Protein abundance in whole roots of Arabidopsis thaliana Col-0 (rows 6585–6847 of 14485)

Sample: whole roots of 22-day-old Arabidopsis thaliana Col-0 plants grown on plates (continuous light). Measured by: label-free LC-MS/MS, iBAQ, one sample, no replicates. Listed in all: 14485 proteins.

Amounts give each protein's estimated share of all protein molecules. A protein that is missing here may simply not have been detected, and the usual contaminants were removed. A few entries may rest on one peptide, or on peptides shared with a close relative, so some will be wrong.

At1g53400, AT1G53400 protein [7.3 ppm]
TIO, Serine/threonine-protein kinase TIO [7.3 ppm]
At5g49950, Alpha/beta-Hydrolases superfamily protein [7.3 ppm]
At1g23180, ARM repeat superfamily protein [7.3 ppm]
At3g48120, Serine/arginine-rich splicing factor [7.3 ppm]
At1g69680, (thale cress) hypothetical protein [7.3 ppm]
ENODL3, Early nodulin-like protein 3 [7.3 ppm]
PRT6, E3 ubiquitin-protein ligase PRT6 [7.3 ppm]
UGT76D1, UDP-glycosyltransferase 76D1 [7.3 ppm]
TGH, G patch domain-containing protein TGH [7.3 ppm]
At3g15240, Uncharacterized protein At3g15240 [7.3 ppm]
PPD6, PsbP domain-containing protein 6, chloroplastic [7.3 ppm]
At2g34357, ARM repeat superfamily protein [7.3 ppm]
At4g31530, NAD(P)-binding domain-containing protein [7.3 ppm]
At5g27490, Protein YIP [7.3 ppm]
At1g33230, TMPIT-like protein [7.3 ppm]
At3g23310, non-specific serine/threonine protein kinase [7.3 ppm]
At3g62330, Zinc knuckle (CCHC-type) family protein [7.3 ppm]
At1g12380, DUF7963 domain-containing protein [7.3 ppm]
At1g52800, 2-oxoglutarate (2OG) and Fe(II)-dependent oxygenase superfamily protein [7.3 ppm]
At2g44730, Alcohol dehydrogenase transcription factor Myb/SANT-like family protein [7.3 ppm]
RBL2, RHOMBOID-like protein 2 [7.3 ppm]
GAUT10, Probable galacturonosyltransferase 10 [7.3 ppm]
At1g09890, rhamnogalacturonan endolyase [7.3 ppm]
At4g30500, Uncharacterized protein AT4g30500 [7.3 ppm]
GT6, Glycosyltransferase 6 [7.3 ppm]
At4g35750, AT4G35750 protein [7.3 ppm]
AT1G70480 [7.3 ppm]
XLG3, Extra-large guanine nucleotide-binding protein 3 [7.3 ppm]
BLI, Protein BLISTER [7.3 ppm]
BHLH129, Transcription factor bHLH129 [7.3 ppm]
HISN5B, Imidazoleglycerol-phosphate dehydratase 2, chloroplastic [7.3 ppm]
BHLH128, Transcription factor bHLH128 [7.3 ppm]
At2g35920, DExH-box ATP-dependent RNA helicase DExH1 [7.3 ppm]
IRX10, Probable beta-1,4-xylosyltransferase IRX10 [7.3 ppm]
NPR5, Regulatory protein NPR5 [7.2 ppm]
At2g25270, Uncharacterized protein At2g25270 [7.2 ppm]
FUT6, Fucosyltransferase 6 [7.2 ppm]
KCS4, 3-ketoacyl-CoA synthase 4 [7.2 ppm]
At5g59140, Elongin-C [7.2 ppm]
At5g11760, (thale cress) hypothetical protein [7.2 ppm]
UGT79B9, UDP-glycosyltransferase 79B9 [7.2 ppm]
At1g06790, DNA-directed RNA polymerase subunit [7.2 ppm]
At1g67320, Probable DNA primase large subunit [7.2 ppm]
PAO2, Polyamine oxidase 2 [7.2 ppm]
At1g12930, Exportin-1/Importin-beta-like domain-containing protein [7.2 ppm]
PAH1, Phosphatidate phosphatase PAH1 [7.2 ppm]
At3g54290, At3g54290 [7.2 ppm]
At3g26990, At3g26990 [7.2 ppm]
NMNAT, Nicotinamide/nicotinic acid mononucleotide adenylyltransferase [7.2 ppm]
At5g18250, Transmembrane protein [7.2 ppm]
At1g62240, Uncharacterized protein At1g62240 [7.2 ppm]
HVA22F, HVA22-like protein f [7.2 ppm]
AGD4, ADP-ribosylation factor GTPase-activating protein AGD4 [7.2 ppm]
CIP111, Calmodulin-interacting protein 111 [7.2 ppm]
ABCB11, ABC transporter B family member 11 [7.2 ppm]
HMGB1, High mobility group B protein 1 [7.2 ppm]
NUP35, Nuclear pore complex protein NUP35 [7.2 ppm]
ATHB-16, Homeobox-leucine zipper protein ATHB-16 [7.2 ppm]
ASG2, Protein ALTERED SEED GERMINATION 2 [7.2 ppm]
At3g05570, At3g05570 [7.2 ppm]
At5g25080, Nuclear nucleic acid-binding protein C1D [7.2 ppm]
ABC1K8, Protein ACTIVITY OF BC1 COMPLEX KINASE 8, chloroplastic [7.2 ppm]
At1g16520, (thale cress) hypothetical protein [7.2 ppm]
GLO4, Peroxisomal (S)-2-hydroxyacid oxidase GLO4 [7.2 ppm]
At2g44970, Uncharacterized protein At2g44970 [7.2 ppm]
HCF244, Protein HIGH CHLOROPHYLL FLUORESCENCE PHENOTYPE 244, chloroplastic [7.2 ppm]
SGR6, Protein SHOOT GRAVITROPISM 6 [7.2 ppm]
RUS2, Protein root UVB sensitive 2, chloroplastic [7.2 ppm]
KIN14J, Kinesin-like protein KIN-14J [7.2 ppm]
M3KE1, MAP3K epsilon protein kinase 1 [7.2 ppm]
MTPC4, Metal tolerance protein C4 [7.2 ppm]
At2g34160, Uncharacterized protein At2g34160 [7.2 ppm]
At3g51100, Altered inheritance of mitochondria protein [7.2 ppm]
BIG4, Brefeldin A-inhibited guanine nucleotide-exchange protein 4 [7.1 ppm]
CHLH, Magnesium-chelatase subunit ChlH, chloroplastic [7.1 ppm]
LAC12, Laccase-12 [7.1 ppm]
CHER1, Choline transporter protein 1 [7.1 ppm]
CYCL1-1, Cyclin-L1-1 [7.1 ppm]
At2g42650, Ribosomal protein L1p/L10e family [7.1 ppm]
NAGLU, Alpha-N-acetylglucosaminidase [7.1 ppm]
FFC, Signal recognition particle subunit SRP54, chloroplastic [7.1 ppm]
SYP21, Syntaxin-21 [7.1 ppm]
CXE7, Probable carboxylesterase 7 [7.1 ppm]
TON2, Probable serine/threonine-protein phosphatase 2A regulatory subunit B'' subunit TON2 [7.1 ppm]
BAGP1, BAG-associated GRAM protein 1 [7.1 ppm]
At1g61760, Late embryogenesis abundant (LEA) hydroxyproline-rich glycoprotein family [7.1 ppm]
At5g48350, exoribonuclease II [7.1 ppm]
RH18, DEAD-box ATP-dependent RNA helicase 18 [7.1 ppm]
ETG1, Mini-chromosome maintenance complex-binding protein [7.1 ppm]
MYC2, Transcription factor MYC2 [7.1 ppm]
FGT1, Protein FORGETTER 1 [7.1 ppm]
DRB1, Double-stranded RNA-binding protein 1 [7.1 ppm]
BSK6, Serine/threonine-protein kinase BSK6 [7.1 ppm]
At1g30440, BTB/POZ domain-containing protein At1g30440 [7.1 ppm]
UGT74F1, Flavonol 7-O-beta-glucosyltransferase UGT74F1 [7.1 ppm]
At5g41940, Rab-GAP TBC domain-containing protein [7.1 ppm]
At3g25120, At2g45250 [7.1 ppm]
At1g51540, At1g51540 [7.1 ppm]
SCC3, Sister-chromatid cohesion protein 3 [7.1 ppm]
CXE4, Probable carboxylesterase 4, mitochondrial [7.1 ppm]
At3g11620, Alpha/beta-Hydrolases superfamily protein [7.1 ppm]
ALA11, Probable phospholipid-transporting ATPase 11 [7.1 ppm]
At5g43720, rRNA-processing protein EFG1 [7 ppm]
MAP65-6, 65-kDa microtubule-associated protein 6 [7 ppm]
NADK3, NADH kinase [7 ppm]
RLK7, Receptor-like protein kinase 7 [7 ppm]
IQM4, IQ domain-containing protein IQM4 [7 ppm]
TRZ3, tRNase Z TRZ3, mitochondrial [7 ppm]
At5g20550, (thale cress) hypothetical protein [7 ppm]
UBA1A, UBP1-associated proteins 1A [7 ppm]
At2g01810, PHD finger protein At2g01810 [7 ppm]
ARC5, Dynamin-like protein ARC5 [7 ppm]
HRD1A, ERAD-associated E3 ubiquitin-protein ligase HRD1A [7 ppm]
SBP3, Selenium-binding protein 3 [7 ppm]
At1g75130, Putative cytochrome P450 [7 ppm]
ARI5, Probable E3 ubiquitin-protein ligase ARI5 [7 ppm]
OEP21B, Outer envelope pore protein 21B, chloroplastic [7 ppm]
At3g58470, Protein-lysine N-methyltransferase At3g58470 [7 ppm]
At5g09450, Pentatricopeptide repeat-containing protein At5g09450, mitochondrial [7 ppm]
At2g33435, (thale cress) hypothetical protein [7 ppm]
PUP5, Probable purine permease 5 [7 ppm]
VIR, Protein virilizer homolog [7 ppm]
At1g18660, (thale cress) hypothetical protein [7 ppm]
PMAT2, Phenolic glucoside malonyltransferase 2 [7 ppm]
PPCK1, Phosphoenolpyruvate carboxylase kinase 1 [7 ppm]
At1g08570, Thioredoxin-like 1-1, chloroplastic [7 ppm]
RTNLB11, Reticulon-like protein B11 [7 ppm]
At1g10990, At1g10990 [7 ppm]
At2g19270, AT2G19270 protein [7 ppm]
NCER1, Neutral ceramidase 1 [7 ppm]
At4g24270, RRM domain-containing protein [7 ppm]
GONST1, GDP-mannose transporter GONST1 [7 ppm]
PUX9, Plant UBX domain-containing protein 9 [7 ppm]
At5g48380, Probably inactive leucine-rich repeat receptor-like protein kinase At5g48380 [7 ppm]
At1g44810, Probable transcription factor At1g44810 [7 ppm]
At3g28510, AAA-ATPase At3g28510 [6.9 ppm]
UGT87A1, UDP-glycosyltransferase 87A1 [6.9 ppm]
VIII-1, Myosin-1 [6.9 ppm]
MBD4, Methyl-CpG-binding domain-containing protein 4 [6.9 ppm]
B'THETA, Serine/threonine protein phosphatase 2A 57 kDa regulatory subunit B' theta isoform [6.9 ppm]
TOM20-4, Mitochondrial import receptor subunit TOM20-4 [6.9 ppm]
ALA5, Probable phospholipid-transporting ATPase 5 [6.9 ppm]
At1g74280, Alpha/beta-Hydrolases superfamily protein [6.9 ppm]
At2g18630, UPF0496 protein At2g18630 [6.9 ppm]
At2g46000, At2g46000 [6.9 ppm]
ILL3, IAA-amino acid hydrolase ILR1-like 3 [6.9 ppm]
FRO4, Ferric reduction oxidase 4 [6.9 ppm]
SUB, Protein STRUBBELIG [6.9 ppm]
DFC, Protein DOWNSTREAM OF FLC [6.9 ppm]
KCS1, 3-ketoacyl-CoA synthase 1 [6.9 ppm]
At1g51990, O-methyltransferase family protein [6.9 ppm]
MLP165, MLP-like protein 165 [6.9 ppm]
At5g22320, Leucine-rich repeat (LRR) family protein [6.9 ppm]
At1g10140, At1g10140 [6.9 ppm]
CYP706A6 [6.9 ppm]
GHR1, LRR receptor-like serine/threonine-protein kinase GHR1 [6.9 ppm]
At5g22120, Uncharacterized protein At5g22120 [6.9 ppm]
At2g25910, 3'-5' exonuclease domain-containing protein / K homology domain-containing protein / KH domain-containing protein [6.9 ppm]
GLCAT14A, Beta-glucuronosyltransferase GlcAT14A [6.9 ppm]
At5g48840, Pantoate--beta-alanine ligase [6.9 ppm]
CYP28, Peptidyl-prolyl cis-trans isomerase CYP28, chloroplastic [6.9 ppm]
At1g53710, Calcineurin-like metallo-phosphoesterase superfamily protein [6.9 ppm]
AT4G10060 [6.9 ppm]
UGT76C4, UDP-glycosyltransferase 76C4 [6.9 ppm]
At5g67050, Alpha/beta-Hydrolases superfamily protein [6.9 ppm]
ELF5, Protein EARLY FLOWERING 5 [6.9 ppm]
DDR4, DDT domain-containing protein DDR4 [6.9 ppm]
At4g28070, AFG1-like ATPase family protein [6.8 ppm]
TPS8, Probable alpha,alpha-trehalose-phosphate synthase [UDP-forming] 8 [6.8 ppm]
CYSTM12, Protein CYSTEINE-RICH TRANSMEMBRANE MODULE 12 [6.8 ppm]
ALA10, Phospholipid-transporting ATPase 10 [6.8 ppm]
NRAMP3, Metal transporter Nramp3 [6.8 ppm]
PXN, Peroxisomal nicotinamide adenine dinucleotide carrier [6.8 ppm]
At3g07170, AT3G07170 protein [6.8 ppm]
At3g02320, tRNA (guanine(26)-N(2))-dimethyltransferase 2 [6.8 ppm]
HCC2, Protein SCO1 homolog 2, mitochondrial [6.8 ppm]
ABCB28, ABC transporter B family member 28 [6.8 ppm]
VIP5, Protein RTF1 homolog [6.8 ppm]
PFK2, ATP-dependent 6-phosphofructokinase 2 [6.8 ppm]
At4g28200, Uncharacterized protein At4g28200 [6.8 ppm]
FAR5, Probable fatty acyl-CoA reductase 5 [6.8 ppm]
At5g66150, Probable alpha-mannosidase At5g66150 [6.8 ppm]
At1g25320, (thale cress) hypothetical protein [6.8 ppm]
At4g17480, Alpha/beta-Hydrolases superfamily protein [6.8 ppm]
At1g71430, Uncharacterized protein [6.8 ppm]
DSP4, Phosphoglucan phosphatase DSP4, chloroplastic [6.8 ppm]
PLC4, Phosphoinositide phospholipase C 4 [6.8 ppm]
MED6, Mediator of RNA polymerase II transcription subunit 6 [6.8 ppm]
THIC, Phosphomethylpyrimidine synthase, chloroplastic [6.8 ppm]
CER16, Protein ECERIFERUM 16 [6.8 ppm]
FOX1, Berberine bridge enzyme-like 3 [6.8 ppm]
SWI3C, SWI/SNF complex subunit SWI3C [6.8 ppm]
At3g48195, Uncharacterized protein At3g48195 [6.8 ppm]
FHY3, Protein FAR-RED ELONGATED HYPOCOTYL 3 [6.8 ppm]
At4g32030, Uncharacterized protein [6.8 ppm]
TYRAAT1, Arogenate dehydrogenase 1, chloroplastic [6.8 ppm]
UBP26, Ubiquitin carboxyl-terminal hydrolase 26 [6.8 ppm]
MPK2, Mitogen-activated protein kinase 2 [6.8 ppm]
RPA3B, Replication protein A 14 kDa subunit B [6.8 ppm]
At1g48970, Translation initiation factor eIF2B subunit delta [6.8 ppm]
IQD14, Protein IQ-DOMAIN 14 [6.8 ppm]
ATOBGM, Probable GTP-binding protein OBGM, mitochondrial [6.8 ppm]
At5g27395, Large ribosomal subunit protein mL45 [6.8 ppm]
MAPDA, N6-mAMP deaminase [6.8 ppm]
P67, Pentatricopeptide repeat-containing protein At4g16390, chloroplastic [6.7 ppm]
At3g25700, Eukaryotic aspartyl protease family protein [6.7 ppm]
At5g44450, Alpha N-terminal protein methyltransferase 1 [6.7 ppm]
At5g65910, BSD domain-containing protein [6.7 ppm]
At2g44760, Dihydroorotate dehydrogenase (DUF3598) [6.7 ppm]
At2g45260, Myosin-4 protein (DUF641) [6.7 ppm]
CUT1, 3-ketoacyl-CoA synthase 6 [6.7 ppm]
At1g29025, Calcium-binding EF-hand family protein [6.7 ppm]
At1g13160, Protein SDA1 [6.7 ppm]
At1g52510, (thale cress) hypothetical protein [6.7 ppm]
At3g20940, (thale cress) hypothetical protein [6.7 ppm]
CLAMT, Carlactonoate CLA methyltransferase [6.7 ppm]
GRXS2, Monothiol glutaredoxin-S2 [6.7 ppm]
At4g18810, NAD(P)-binding Rossmann-fold superfamily protein [6.7 ppm]
AT5G46870 [6.7 ppm]
DGK1, Diacylglycerol kinase 1 [6.7 ppm]
PGRL1B, PGR5-like protein 1B, chloroplastic [6.7 ppm]
ENDO4, Endonuclease 4 [6.7 ppm]
AT5G55210 [6.7 ppm]
At1g24610, (thale cress) hypothetical protein [6.7 ppm]
IOS1, LRR receptor-like serine/threonine-protein kinase IOS1 [6.7 ppm]
AMT2, Ammonium transporter 2 [6.7 ppm]
At2g10950, BSD domain-containing protein [6.7 ppm]
SHM7, Serine hydroxymethyltransferase 7 [6.7 ppm]
LHT1, Lysine histidine transporter 1 [6.7 ppm]
PEPR1, Leucine-rich repeat receptor-like protein kinase PEPR1 [6.7 ppm]
CNTE1, Acyl-CoA hydrolase 1 [6.7 ppm]
SKI2, DExH-box ATP-dependent RNA helicase DExH11 [6.7 ppm]
FT, Protein FLOWERING LOCUS T [6.7 ppm]
At5g08270, C5orf35 [6.7 ppm]
AT5G10700 [6.7 ppm]
MUR4, UDP-arabinose 4-epimerase 1 [6.7 ppm]
SUVH3, Histone-lysine N-methyltransferase, H3 lysine-9 specific SUVH3 [6.7 ppm]
At2g46560, Uncharacterized protein At2g46560 [6.7 ppm]
KIN5D, Kinesin-like protein KIN-5D [6.7 ppm]
PLMT, Phosphatidyl-N-methylethanolamine N-methyltransferase [6.6 ppm]
ASK1, Shaggy-related protein kinase alpha [6.6 ppm]
At3g61480, Quinoprotein amine dehydrogenase, beta chain-like RIC1-like guanyl-nucleotide exchange factor [6.6 ppm]
MED25, Mediator of RNA polymerase II transcription subunit 25 [6.6 ppm]
AT1G61980 [6.6 ppm]
IQM1, IQ domain-containing protein IQM1 [6.6 ppm]
NPF2.10, Protein NRT1/ PTR FAMILY 2.10 [6.6 ppm]
BHLH3, Transcription factor bHLH3 [6.6 ppm]
At1g10850, Receptor-kinase isolog [6.6 ppm]
FLU, Protein FLUORESCENT IN BLUE LIGHT, chloroplastic [6.6 ppm]
At1g08125, S-adenosyl-L-methionine-dependent methyltransferases superfamily protein [6.6 ppm]
At3g11230, Protein yippee-like At3g11230 [6.6 ppm]
At2g32450, Uncharacterized TPR repeat-containing protein At2g32450 [6.6 ppm]
At1g65900, Plant/protein [6.6 ppm]
At2g23370, Cyclin delta-3 [6.6 ppm]
SFC1, Mitochondrial succinate-fumarate transporter 1 [6.6 ppm]
EYA, Protein phosphatase EYA [6.6 ppm]
EFR, LRR receptor-like serine/threonine-protein kinase EFR [6.6 ppm]
At4g01440, WAT1-related protein At4g01440 [6.6 ppm]
LDL1, Lysine-specific histone demethylase 1 homolog 1 [6.6 ppm]
At2g23890, Uncharacterized protein At2g23890 [6.6 ppm]
At5g51180, DUF676 domain-containing protein [6.6 ppm]
AT5G42930 [6.6 ppm]